SHexCer 40:1;O2

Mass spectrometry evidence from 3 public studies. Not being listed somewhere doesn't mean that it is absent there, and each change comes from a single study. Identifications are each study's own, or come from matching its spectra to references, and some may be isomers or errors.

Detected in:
• corpus callosum (Homo sapiens) | 1 study
• trigeminal nerve (Mus musculus) | 1 study
• brain (Mus musculus) | 1 study
• skin (Mus musculus) | 1 study